Title: Untargeted metabolome of blood plasma from healthy adult stem cell donors (rows 1–370 of 741)

Plasma was drawn from healthy adults who were about to donate haematopoietic stem cells to an HLA-identical sibling. Samples were taken before any stem cell collection procedure. They were profiled by a commercial untargeted liquid chromatography–tandem mass spectrometry platform that covers amino acids, lipids, xenobiotics and many other small molecules.

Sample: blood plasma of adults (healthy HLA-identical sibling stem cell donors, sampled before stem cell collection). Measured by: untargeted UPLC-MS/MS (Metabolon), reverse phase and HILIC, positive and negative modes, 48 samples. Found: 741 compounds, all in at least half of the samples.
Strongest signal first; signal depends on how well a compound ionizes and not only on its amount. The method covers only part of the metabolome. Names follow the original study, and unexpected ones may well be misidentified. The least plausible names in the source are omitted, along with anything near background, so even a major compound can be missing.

Glutamine; Proline; Oleic acid or Vaccenic acid; Palmitic acid; Carnitine; Valine; PC 16:0_18:2; SM 18:1;O2/24:1 or SM 18:2;O2/24:0; PC 16:0_18:1; Glucose; Phenylalanine; PC 18:0_18:2; Creatine; LPC 16:0; Lysine; Creatinine; Betaine; PC 16:0_20:4; Stearic acid; Leucine; Linoleic acid; Isoleucine; Cholesterol; Alanine; SM 34:1;O2; PC 18:0_20:4; Arginine.
Tryptophan; Lactic acid; CAR 2:0; Threonine; LPC 18:0; LPC 18:2; Glutamic acid; PC 18:0_18:1; Stachydrine; PC 16:0_22:6; SM 18:1;O2/22:0; SM 18:1;O2/24:0; SM 42:3;O2; SM 18:1;O2/23:0; Methionine; Ornithine; Tyrosine; alpha-Tocopherol; LPC 18:1; SM 18:1;O2/22:1 or SM 18:2;O2/22:0 or SM 16:1;O2/24:1; SM 41:2;O2; Citrulline; Urea; Choline; Citric acid; Asparagine; Glycerophosphocholine.
Palmitoleic acid; SM 38:1;O2; Serine; SM 18:2;O2/16:0 or SM 18:1;O2/16:1; PC 18:2_18:2; Myristic acid; Theobromine; Threonic acid; LPC 20:4; SM 18:1;O2/14:0 or SM 16:1;O2/16:0; SM 39:1;O2; Phosphate; Pyroglutamine; PC 18:0_22:6; Glycine; p-Cresol sulfate; Taurine; Uric acid; SM 18:1;O2/18:0; PC 18:2_20:4; 5-Aminovaleric acid betaine; SM 33:1;O2; Cysteinylglycine disulfide; trans-4-Hydroxyproline; Erythronic acid; Bilirubin; PC 16:1_18:2: seen in 41 of 48.
SM 18:0;O2/16:0; Trigonelline; 2-Aminobutyric acid; PC 16:0_16:1; Deoxycarnitine; Pipecolic acid; 1,5-Anhydroglucitol; gamma-Glu-Gln; PE P-18:0/20:4; N-Methylproline; ADMA or SDMA; DG 18:1_18:2; PC P-16:0/18:2; DG 18:1_18:1; PC 16:0_16:0; LPC 16:1; 2-Hydroxybutyric acid or 2-Hydroxyisobutyric acid; FA 18:3; SM 18:1;O2/18:1 or SM 18:2;O2/18:0; Ketoleucine; SM 35:1;O2; Caffeine: seen in 47 of 48; PE 18:0_20:4; CAR 3:0; 2-Hydroxy-3-methylbutyric acid; Arachidonic acid; SM 37:1;O2.
Homoarginine; Glyceric acid; N6,N6,N6-Trimethyllysine; Kynurenine; Histidine; Hypaphorine; Pyruvic acid; PC P-16:0/20:4; Lauric acid; Pentadecanoic acid; PE 18:0_18:2; PC P-16:0/18:1; 3-Methyl-2-oxovaleric acid; Sulfate; Trimethylamine N-oxide; Quinic acid; SM 36:0;O2; PC 16:0_18:3: seen in 33 of 48; Heptadecanoic acid; SM 18:2;O2/23:1; Hippuric acid; SM 38:2;O2; DG 16:0_18:2; PC 16:0_18:0; Dimethylglycine; HexCer 18:1;O2/16:0; Docosahexaenoic acid.
FA 14:1; CAR 18:1; PC 18:1_22:6; HexCer 18:1;O2/24:1: seen in 47 of 48; gamma-Tocopherol or beta-Tocopherol; PI 18:0_20:4; DG 16:0_18:1; Pyroglutamic acid; Pro-Hyp; PE P-18:0/18:2; Dehydroepiandrosterone sulfate; PC 14:0_20:4; SM 39:2;O2; Aconitic acid; PE P-16:0/20:4; Phenol sulfate; PC P-16:0/16:0; FA 20:1; CAR 4:0; 15-Methylpalmitic acid; Indoxyl sulfate; SM 18:2;O2/24:2; FA 17:1; LPC P-16:0; Retinol; Cer 18:1;O2/16:0; Carotene diol.
CAR 16:0; beta-Alanine; Androstenediol (3beta,17beta) disulfate; Mannose; Fructose; Cer 42:3;O2; Capric acid; 3-Hydroxybutyric acid; PC 14:0_16:0; FA 20:3; CMPF; SM 40:3;O2; SM 18:0;O2/22:0; 2-Piperidone: seen in 47 of 48; Gluconic acid; Malic acid; 2-Hydroxypalmitic acid; DG 18:1_20:4; SM 32:2;O2; FA 20:2; Imidazolelactic acid; LPE 18:2; PE 16:0_20:4; Arabonic acid or Xylonic acid; Uridine; Aspartic acid; Thioproline.
FA 22:5; Catechol sulfate; CAR 18:2; 3-Aminoisobutyric acid; Sarcosine; Ribulonic acid or Xylulonic acid; SM 43:1;O2; CAR 8:0; SM 38:0;O2; LPE 18:0; LacCer 18:1;O2/16:0; 13-Methylmyristic acid; LPE 20:4; Cer 38:1;O2; PC 18:2_18:3; Cer 18:2;O2/22:0; LPC 18:3; Methionine sulfoxide; PE 18:0_18:1; Phenylacetylglutamine; N1-Methyl-4-pyridone-3-carboxamide: seen in 47 of 48; MG 16:0: seen in 42 of 48; 3-Hydroxystachydrine: seen in 47 of 48; PE 16:0_18:1; CAR 10:0; CAR 5:0; 3-Methyl-2-oxobutanoic acid.
3-Carboxy-4-methyl-5-pentyl-2-furanpropionic acid; Phosphocholine; FA 22:4: seen in 44 of 48; N-Acetylserine; Cysteine-glutathione disulfide; SM 18:2;O2/18:1; S-Methylcysteine sulfoxide; Oxalic acid; LPE 18:1; Arachidic acid; CAR 18:0; Cer 18:1;O2/18:0; FA 19:1; Glycerophosphoethanolamine; Androsterone sulfate; DG 18:2_20:4; N-Acetylisoputreanine; gamma-Glu-Thr; 2-Oxoglutaric acid; Hydroxy-CMPF; CAR 10:1; 1-Methyladenosine; Phosphoethanolamine; Piperine; CAR 14:1; PE 16:0_18:2; Cystine.
SM 18:0;O2/14:0; gamma-Glu-Gly; myo-Inositol; LPE 16:0; Homostachydrine; N-Acetylarginine; 7-Methylguanine; Cysteine; Cotinine: seen in 41 of 48; N-Acetylalanine; Xanthine; 3-Hydroxyisobutyric acid: seen in 47 of 48; PE 18:1_20:4; PE 16:0_22:6; beta-Cryptoxanthin; CAR 12:0; Ethylmalonic acid; Ribonic acid; DG 18:2_18:2; Biliverdin; Glycochenodeoxycholic acid; gamma-Glu-Val; HexCer 18:2;O2/22:0; Pseudouridine; Citraconic acid or Glutaconic acid; Indolelactic acid; SM 31:1;O2.
4-Hydroxyphenyllactic acid; PI 18:0_18:2; Gulonic acid: seen in 45 of 48; Allantoin; Glycerol; 4-Methylcatechol sulfate; Urocanic acid; N1-Methyl-2-pyridone-5-carboxamide; PE P-18:0/18:1; PE 18:1_18:2; LacCer 18:1;O2/24:1; CAR 12:1; EPA; CAR 6:0; Acetylglycine; 2-Keto-3-deoxygluconic acid; CAR 5:0;DC; PE P-16:0/18:1; Mannitol or Sorbitol; 1-Ribosylimidazoleacetic acid; 2-Hydroxystearic acid; 2-Oxoarginine; Argininic acid; S1P; 2-Oxoglutaramic acid; Hypoxanthine; Ergothioneine.
Caprylic acid; Theophylline: seen in 46 of 48; Cer 16:1;O2/24:1; DG 16:1_18:2; 1-Methyl-4-imidazoleacetic acid; Cys-Gly; CAR 14:0; Glycocholenic acid sulfate; Succinic acid; Epiandrosterone sulfate; gamma-Glu-Cit; gamma-Glu-Met; 7-Methylxanthine; CAR 16:1; CAR 26:0; N-Methylpipecolic acid; PE P-16:0/18:2; gamma-Glu-Lys; FA 12:1: seen in 47 of 48; PE 18:0_22:6; HexCer 18:1;O2/18:0; Phytanic acid; DG 16:0_20:4; 5-Acetylamino-6-amino-3-methyluracil: seen in 46 of 48; Heme; Chenodeoxycholic acid: seen in 46 of 48; SM 33:2;O2.
Octadecenedioic acid; N-Acetylputrescine; PS 18:0_18:1; 4-Acetamidobutanoic acid; N-Acetylneuraminic acid; 3-Hydroxypyridine sulfate; PC 16:1_18:3: seen in 47 of 48; N-Acetylthreonine; 4-Vinylphenol sulfate; DG 14:0_18:1 or DG 16:0_16:1; Nicotinamide; 3-Methylhistidine; Arabitol or Xylitol; Deoxycholic acid: seen in 47 of 48; S-Sulfocysteine; Cer 18:0;O2/16:0; FA 16:2; HexCer 18:1;O2/24:1;OH; 3-Hydroxy-3-methylglutaric acid: seen in 46 of 48; Methylmalonic acid: seen in 40 of 48; PI 16:0_20:4; Pregnenediol sulfate; 5alpha-Androstane-3beta,17beta-diol disulfate; CAR 24:0; Nonadecanoic acid; N6-Carboxymethyllysine; PC P-16:0/16:1.
1-Methylnicotinamide; HexCer 18:2;O2/23:0; Pantothenic acid; N2,N2-Dimethylguanosine; Palmitoylcholine; 2'-O-Methylcytidine; DG 32:1; LPE P-18:0; FA 22:1; Indole-3-acetic acid; AMP; Paraxanthine: seen in 46 of 48; DG 18:0_20:4; 5'-Methylthioadenosine; LPI 20:4; 3-Methylxanthine: seen in 47 of 48; DG 18:1_18:3: seen in 44 of 48; Sulfolithocholylglycine; Mead acid: seen in 35 of 48.

Amino acids such as glutamine, proline and the branched-chain amino acids lead the list, alongside free fatty acids, carnitine, glucose and abundant phosphatidylcholines and sphingomyelins, as expected for plasma. Further down are dietary and environmental compounds, including caffeine metabolites, cotinine and perfluorinated alkyl acids, which vary with each person's habits and exposures.